## 3-Hydroxyvaleric acid

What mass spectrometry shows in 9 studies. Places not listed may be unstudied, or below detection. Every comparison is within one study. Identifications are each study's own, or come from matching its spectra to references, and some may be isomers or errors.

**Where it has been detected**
  feces (Homo sapiens) [2 studies]
  feces (Felis catus) [1 study]
  cecal contents (Mus musculus) [1 study]
  blood serum (Rattus norvegicus) [1 study]
  cecal content (Sus scrofa) [1 study]
  hot spring microbial mat (microbial community) [1 study]
  supragingival dental plaque (microbial community with Homo sapiens) [1 study]

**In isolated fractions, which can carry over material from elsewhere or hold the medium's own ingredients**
  root apoplastic fluid, culture medium (Brassica rapa with Pseudomonas sp.) [1 study]

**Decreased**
  top 5 mm of a hot spring chlorophototrophic microbial mat (Mushroom Spring, Yellowstone) | mid-day (13:30 h) vs night (01:00 h) | 22x (n=3)